## FA 11:1

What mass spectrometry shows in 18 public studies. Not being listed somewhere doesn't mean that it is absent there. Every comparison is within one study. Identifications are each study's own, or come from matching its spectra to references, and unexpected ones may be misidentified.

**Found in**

  blood plasma (Homo sapiens)	8 studies
  blood serum (Homo sapiens)	5 studies
  blood serum (Mus musculus)	3 studies
  colostrum (Homo sapiens)	1 study
  breast milk (Homo sapiens)	1 study
  feces (Homo sapiens)	1 study